Title: GDP-glucose

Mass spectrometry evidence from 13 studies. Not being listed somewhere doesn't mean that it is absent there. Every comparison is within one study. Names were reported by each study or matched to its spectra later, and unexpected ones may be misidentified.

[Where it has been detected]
- blood (Homo sapiens)  7 studies
- cultured cells (Schizosaccharomyces pombe)  4 studies
- red blood cells (Homo sapiens)  3 studies
- blood plasma (Homo sapiens)  2 studies
- monocytes (Homo sapiens)  1 study
- pluripotent stem cells (Homo sapiens)  1 study
- definitive endoderm (Homo sapiens)  1 study
- blood (Mus musculus)  1 study
- liver (Mus musculus)  1 study

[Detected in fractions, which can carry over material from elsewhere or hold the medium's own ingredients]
- red blood cells, erythrocytes (Homo sapiens)  1 study

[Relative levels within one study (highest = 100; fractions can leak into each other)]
- Homo sapiens: blood 100, red blood cells 87, blood plasma 5

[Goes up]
- 200 µM resveratrol (4 h) vs untreated — myotubes differentiated in culture from mouse C2C12 myoblasts — 3-fold (n=3)
- 0.08% glucose vs 2% glucose — Schizosaccharomyces pombe 972 h- cells grown in EMM2 minimal medium — 2.3-fold (n=3)
- 0.1% glucose vs 2% glucose — Schizosaccharomyces pombe 972 h- cells grown in EMM2 minimal medium — 2.1-fold (n=3)
- 30 min nitrogen starvation vs before starvation — wild-type Schizosaccharomyces pombe 972 h- cells grown in EMM2 medium — 1.8-fold (n=3)
- 60 min nitrogen starvation vs before starvation — wild-type Schizosaccharomyces pombe 972 h- cells grown in EMM2 medium — 1.9-fold (n=3)
- definitive endoderm vs pluripotent stem cells, wild type — definitive endoderm cells differentiated from human pluripotent stem cells vs human pluripotent stem cells — 2-fold (n=8)

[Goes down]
- 0% glucose (fasting) vs 2% glucose — Schizosaccharomyces pombe 972 h- cells grown in EMM2 minimal medium — 720-fold (n=3)

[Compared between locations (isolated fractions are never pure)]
- plasma vs whole blood — Homo sapiens — 14-fold lower (n=4)
- liver vs dorsal skin, both after ethanol alone — Mus musculus — 10-fold higher (n=3)
- red blood cells vs plasma, after 10 h fasting — Homo sapiens — 23-fold higher (n=4)
- red blood cells vs plasma — Homo sapiens — 16-fold higher (n=3)
- red blood cell fraction vs plasma — Homo sapiens — 12-fold higher (n=4)